**Luteolin 7-glucuronide**

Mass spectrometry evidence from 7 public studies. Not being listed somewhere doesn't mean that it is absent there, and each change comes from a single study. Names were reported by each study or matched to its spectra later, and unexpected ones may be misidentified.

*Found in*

- thallus (Athalamia hyalina); 1 study
- inflorescence (Cannabis sativa); 1 study
- shoot (Lavandula angustifolia); 1 study
- stem (Mentha canadensis); 1 study
- thallus (Riccia canaliculata); 1 study
- thallus (Riccia sorocarpa); 1 study
- thallus (Riccia subbifurca); 1 study
- shoot (Secale cereale); 1 study
- flower (Vitex negundo); 1 study
- leaf (Vitex negundo); 1 study
- pasture forage (microbial community); 1 study

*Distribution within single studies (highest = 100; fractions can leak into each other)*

- Vitex negundo: leaf 100, flower 8, stem 2

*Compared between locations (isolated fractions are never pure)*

- Vitex negundo; flower vs stem: 3.6-fold higher (n=3)
- Vitex negundo; flower vs leaf: 9.3-fold lower (n=3)
- Vitex negundo; stem vs leaf: 37-fold lower (n=3)